Polar metabolites of mouse bone marrow Lin- Sca1+ cKit+ (LSK) cells

Hematopoietic stem and progenitor cells were isolated from the crushed bones of wild-type female mice. Mature-lineage cells were removed by magnetic depletion, and the Lin- Sca1+ cKit+ (LSK) fraction was then purified by fluorescence-activated sorting. Polar metabolites were extracted in methanol and surveyed by HILIC LC-MS. The study used these cells as the normal reference for asking how iron overload alters stem cell metabolism.

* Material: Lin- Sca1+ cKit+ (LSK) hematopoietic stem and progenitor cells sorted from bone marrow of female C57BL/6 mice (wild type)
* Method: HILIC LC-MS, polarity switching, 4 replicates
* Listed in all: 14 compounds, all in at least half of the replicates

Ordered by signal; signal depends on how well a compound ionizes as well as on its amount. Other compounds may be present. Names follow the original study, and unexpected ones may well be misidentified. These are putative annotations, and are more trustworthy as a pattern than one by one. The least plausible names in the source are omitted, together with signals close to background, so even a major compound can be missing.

Rank	Molecule
1	Lactic acid
2	Pyroglutamic acid
3	Choline
4	CAR 2:0
5	Creatine
6	Betaine
7	Glycerophosphocholine
8	Succinic acid
9	Taurine
10	Glutamic acid
11	Proline
12	Malic acid
13	2-Oxoglutaric acid
14	3-Hydroxy-3-methylglutaric acid

Lactic acid ranks among the most intense signals, alongside choline-related compounds (choline, glycerophosphocholine, betaine), creatine and acetylcarnitine. Several TCA cycle intermediates (succinic, malic and 2-oxoglutaric acid) were detected at lower intensity. The cells went through staining and sorting before extraction, so rapidly turning-over metabolites may not reflect their state in the marrow.